Amino acids and thiols in an amphotericin B-resistant Leishmania mexicana line with reduced C24-methyltransferase versus parental promastigotes

Resistance to amphotericin B, which kills Leishmania by binding membrane ergosterol, usually involves lesions in sterol synthesis. This L. mexicana M379 line was selected in culture for resistance and has greatly reduced sterol C24-methyltransferase expression. Promastigotes of the resistant line, grown three days without drug, were compared with the parental line by HILIC LC-MS in positive ion mode.

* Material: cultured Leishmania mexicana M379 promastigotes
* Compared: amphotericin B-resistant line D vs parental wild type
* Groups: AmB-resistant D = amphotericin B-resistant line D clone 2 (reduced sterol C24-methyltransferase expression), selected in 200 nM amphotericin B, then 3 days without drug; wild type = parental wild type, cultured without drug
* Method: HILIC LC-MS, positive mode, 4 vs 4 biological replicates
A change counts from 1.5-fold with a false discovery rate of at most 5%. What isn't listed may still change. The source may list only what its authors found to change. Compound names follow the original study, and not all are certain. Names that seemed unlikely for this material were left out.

Of 15 compounds compared, 4 were higher and 6 lower in “AmB-resistant D” than in “wild type”.

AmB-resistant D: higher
* Trypanothione	12x, 4/4 agree, q=0.001
* Glutathione	2.6x, 4/4 agree, q=7e-05
* Threonine	1.7x, 4/4 agree, q=0.002
* Glutamine	1.7x, 4/4 agree, q=0.005

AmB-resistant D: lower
* Proline	2.7x, 4/4 agree, q=0.004
* S-Adenosylmethionine	2.2x, 4/4 agree, q=0.002
* Ornithine	2x, 4/4 agree, q=0.006
* Glycine	1.9x, 4/4 agree, q=0.002
* Phenylalanine	1.7x, 4/4 agree, q=0.006
* Histidine	1.6x, 4/4 agree, q=0.007

Reduced trypanothione and glutathione, the parasite's protective thiols, are higher in the resistant line. S-adenosylmethionine and ornithine, which feed spermidine synthesis, are lower, along with proline, glycine and several other amino acids. The resistant line is an independently selected clone with a long culture history, so some of these shifts may be chance changes rather than a consequence of resistance.